Title: Hexose

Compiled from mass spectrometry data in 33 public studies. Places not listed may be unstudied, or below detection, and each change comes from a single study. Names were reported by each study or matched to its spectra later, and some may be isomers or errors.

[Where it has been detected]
* blood serum (Homo sapiens)	3 studies
* urine (Homo sapiens)	2 studies
* feces (Mus musculus)	2 studies
* immortalized bone marrow-derived macrophages (Mus musculus)	2 studies
* berry (Vitis vinifera)	2 studies
* abdomen (Apis mellifera)	1 study
* rumen fluid (Bos taurus)	1 study
* liver (Bos taurus)	1 study
* blood plasma (Bos taurus)	1 study
* kefir (Bos taurus)	1 study
* third instar larva (Drosophila melanogaster)	1 study
* HCCLM3 cells (Homo sapiens)	1 study
* HAP1 cells (Homo sapiens)	1 study
* iPSC-derived neurons (Homo sapiens)	1 study
* nasal mucus (Homo sapiens)	1 study
* forewing (Lycorma delicatula)	1 study
* anterior insular cortex (Macaca fascicularis)	1 study
* parietal cortex (Macaca fascicularis)	1 study
* primary visual cortex (Macaca fascicularis)	1 study
* colon (Macaca fascicularis)	1 study
* blood plasma (Mus musculus)	1 study
* blood serum (Mus musculus)	1 study
* stomach (Mus musculus)	1 study
* cerebral cortex (Mus musculus)	1 study
* leaf (Nicotiana tabacum with Enterobacter hormaechei)	1 study
* fibrous root (Panax notoginseng)	1 study
* leaf (Pisum sativum)	1 study
* kidney (Rattus norvegicus)	1 study
* cultured cells (Saccharomyces cerevisiae)	1 study
* whole plant (Spirodela polyrhiza)	1 study
* kefir (microbial community with Bos taurus)	1 study
* periphyton (microbial community)	1 study

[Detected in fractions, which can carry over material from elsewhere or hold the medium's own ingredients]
* cultured cells, culture medium (Rhizopus microsporus)	1 study

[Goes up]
* 200 µM KIC vs DMEM control, 2 h — mouse immortalized bone marrow-derived macrophages (iBMDM) — 1.6-fold (n=4)
* podophyllotoxin (20 mg/kg/day) vs control — kidney of Sprague-Dawley rats — 2-fold (n=7)